## 1-Methylhistamine

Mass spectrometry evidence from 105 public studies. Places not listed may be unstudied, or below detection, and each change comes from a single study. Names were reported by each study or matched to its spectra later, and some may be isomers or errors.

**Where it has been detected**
* blood serum (Mus musculus) | 20 studies
* liver (Mus musculus) | 11 studies
* feces (Homo sapiens) | 9 studies
* feces (Mus musculus) | 8 studies
* brain (Mus musculus) | 7 studies
* blood serum (Homo sapiens) | 5 studies
* urine (Homo sapiens) | 4 studies
* cerebral cortex (Mus musculus) | 3 studies
* blood plasma (Mus musculus) | 3 studies
* cecal contents (Mus musculus) | 3 studies
* gastrocnemius muscle (Mus musculus) | 3 studies
* quadriceps muscle (Mus musculus) | 2 studies
* heart (Mus musculus) | 2 studies
* cecal content (Rattus norvegicus) | 2 studies
* feces (Andrias davidianus) | 1 study
* liver (Bos grunniens) | 1 study
* intestinal contents (Cyprinus carpio) | 1 study
* feces (Felis catus) | 1 study
* blood serum (Gallus gallus) | 1 study
* blood plasma (Homo sapiens) | 1 study
* colostrum (Homo sapiens) | 1 study
* stomach (Homo sapiens) | 1 study
* patient-derived xenograft tumor (Homo sapiens with Mus musculus) | 1 study
* breast tumor (Homo sapiens) | 1 study
* glioblastoma xenograft (Homo sapiens with Mus musculus) | 1 study
* pancreas (Homo sapiens) | 1 study
* synovial fluid (Homo sapiens) | 1 study
* enthesis interstitial fluid (Mus musculus) | 1 study
* colon contents (Mus musculus) | 1 study
* heart left ventricle (Mus musculus) | 1 study
* feces (Mus musculus with Rhizopus microsporus) | 1 study
* hepatocellular carcinoma (Mus musculus) | 1 study
* hippocampus (Mus musculus) | 1 study
* intestinal contents (Mus musculus) | 1 study
* lung (Mus musculus) | 1 study
* colonic contents (Mus musculus) | 1 study
* stomach (Mus musculus) | 1 study
* kidney (Mus musculus) | 1 study
* epididymal white adipose tissue (Mus musculus) | 1 study
* skeletal muscle (Mus musculus) | 1 study
* visceral white adipose tissue (Mus musculus) | 1 study
* prostate (Mus musculus) | 1 study
* placenta (Mus musculus) | 1 study
* fetal serum (Mus musculus) | 1 study
* striatum (Mus musculus) | 1 study
* longissimus dorsi muscle (Oryctolagus cuniculus) | 1 study
* blood plasma (Ovis aries) | 1 study
* longissimus dorsi muscle (Ovis aries) | 1 study
* blood serum (Rattus norvegicus) | 1 study
* brain (Rattus norvegicus) | 1 study
* liver (Rattus norvegicus) | 1 study
* feces (Rattus norvegicus) | 1 study
* urine (Rattus norvegicus) | 1 study
* blood plasma (Rattus norvegicus) | 1 study
* intestinal contents (Siniperca chuatsi) | 1 study
* blood serum (Sus scrofa) | 1 study
* heart (Sus scrofa) | 1 study

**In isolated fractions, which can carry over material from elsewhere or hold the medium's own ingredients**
* duodenum, mucus (Camelus bactrianus) | 1 study
* jejunum, mucus (Camelus bactrianus) | 1 study
* ileum, mucus (Camelus bactrianus) | 1 study

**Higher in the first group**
* Btg2 knockout vs wild type, both after hepatic ischemia-reperfusion, in liver of mice after hepatic ischemia-reperfusion: 8.6× (n=5)
* high-fat diet vs standard diet, wild type, in visceral white adipose tissue of adult male C57BL/6J mice: 1.7× (n=5)

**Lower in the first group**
* spontaneously hypertensive rats vs Wistar-Kyoto rats, in blood plasma of 40-week-old rats: 1.7× (n=6)
* Coxsackievirus A6 infection (3 dpi) vs uninfected, in brain of ICR mice: 2.4× (n=6)
* Coxsackievirus A6 infection (5 dpi) vs uninfected, in brain of ICR mice: 2.3× (n=6)
* postnatal day 56 vs postnatal day 21, vehicle-treated, in mid-brain segment including basal ganglia of C57BL/6 mice: 1.9× (n=6)
* postnatal day 9 vs postnatal day 6, in lenses of wild-type C57BL/6J mice: 1.7× (n=4)
* Hi-MYC vs wild type, both on high-fat diet, in dorsolateral prostate lobes of 24-week-old FVB mice: 2× (n=6)
* chronic kidney disease vs healthy, in human urine: 5.4× (n=9)